# Polar metabolites in Schizosaccharomyces pombe under glucose starvation (1.1 mM) versus 111 mM glucose

Fission yeast was grown in EMM2 minimal medium containing 0.02% (1.1 mM) glucose and compared with standard 2% (111 mM) glucose. At this starvation level most cells are quiescent and only a few divide. Metabolites were measured by hydrophilic-interaction LC-MS and identified against standards.

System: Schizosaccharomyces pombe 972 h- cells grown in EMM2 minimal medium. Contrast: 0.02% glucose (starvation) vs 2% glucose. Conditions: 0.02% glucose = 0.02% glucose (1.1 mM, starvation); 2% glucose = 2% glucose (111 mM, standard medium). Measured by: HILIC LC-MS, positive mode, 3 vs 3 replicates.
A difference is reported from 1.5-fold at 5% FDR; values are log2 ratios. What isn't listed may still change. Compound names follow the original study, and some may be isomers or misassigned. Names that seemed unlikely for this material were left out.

Of 24 compounds compared, 11 were higher and 6 lower in “0.02% glucose” than in “2% glucose”.

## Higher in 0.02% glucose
Name	Log2 fold change	Replicates agreeing
Ergothioneine	+4.3	3/3
S-Adenosylmethionine	+3.4	3/3
CDP-choline	+3.3	3/3
Ferrichrome	+1.8	3/3
Trimethyllysine	+1.5	3/3
Methylguanosine	+1.4	3/3
Hercynine	+1.4	3/3
Dimethylarginine	+1.4	3/3
Dimethyllysine	+1.1	3/3
Dimethylhistidine	+0.9	3/3
Methylhistidine	+0.6	3/3

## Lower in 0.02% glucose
Metabolite	Log2 fold change	Replicates agreeing
Acetyl-CoA	-5.1	3/3
S-Adenosylhomocysteine	-3.7	3/3
Adenosine	-2.5	3/3
Biotin	-2.4	3/3
ATP	-0.9	3/3
Glycerophosphocholine	-0.7	3/3

Ergothioneine, a histidine-derived thiol antioxidant, rises most strongly. S-adenosylmethionine and many methylated lysine, arginine, histidine and guanosine species rise with it, while S-adenosylhomocysteine, the product of methyl transfer, falls. Acetyl-CoA and biotin are lower in starved cells.